# Metabolites detected in Fusarium oxysporum mycelia by positive-mode reverse-phase LC-MS

Fusarium oxysporum is the main cause of root rot in Polygonatum kingianum. Mycelia of the wild type, a deletion mutant lacking the heat shock transcription factor FoHsf1, and a complemented strain were collected in logarithmic growth, extracted with methanol-water, and analysed by untargeted LC-MS in positive ion mode. The list pools the names identified across all samples and carries no amounts.

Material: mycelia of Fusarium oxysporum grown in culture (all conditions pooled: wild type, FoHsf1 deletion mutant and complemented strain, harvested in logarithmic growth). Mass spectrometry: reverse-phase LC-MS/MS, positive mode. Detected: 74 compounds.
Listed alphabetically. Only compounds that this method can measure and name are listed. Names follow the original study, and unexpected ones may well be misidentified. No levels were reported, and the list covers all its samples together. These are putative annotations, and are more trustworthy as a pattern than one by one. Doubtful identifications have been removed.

- 2-Aminoadipic acid
- 5'-Methylthioadenosine
- Adenosine
- Ala-Ile
- AMP
- Arg-Asp
- Arg-Leu
- Argininosuccinic acid
- Asn-Pro
- Asp-Gly
- Asp-Ile
- Asp-Leu
- Asp-Lys
- Asp-Val
- Beauvericin
- Betaine
- Biotin
- CAR 2:0
- CAR 3:0
- CAR 4:0
- Carnitine
- Choline
- Choline sulfate
- Cyclo(Leu-Pro)
- Cystathionine
- Cytosine
- DG 18:2_18:2
- DG 18:2_18:3
- Fusaric acid
- Glucose
- Glucose 1-phosphate
- Glutamic acid
- Glutamine
- Glutathione
- Glutathione disulfide
- Gly-His
- Gly-Leu
- Gly-Phe
- Gly-Pro
- Gly-Val
- Glycerophosphocholine
- GMP
- Guanine
- Hercynine
- His-His
- Histidine
- Hypoxanthine
- Ile-Pro
- Leu-Gly
- Leucine
- LPC 16:0
- LPC 18:0
- LPC 18:2
- Lys-Glu
- Lys-Gly
- Methionine
- MG 16:0
- N6,N6,N6-Trimethyllysine
- Nicotinamide
- Nicotinic acid
- Ornithine
- Phenylalanine
- Phytosphingosine
- Pipecolic acid
- Proline
- Putrescine
- Pyroglutamic acid
- S-Adenosylmethionine
- Saccharopine
- Serine
- Threonine
- Thymidine
- Tyrosine
- Uracil

Beauvericin and fusaric acid are characteristic secondary metabolites of Fusarium, and their identification fits the material. Hercynine, the precursor of ergothioneine made by many fungi, and choline sulfate, a fungal sulfur store, were also identified. The rest are mostly amino acids, short dipeptides, carnitines, nucleosides and glutathione in both reduced and oxidized forms.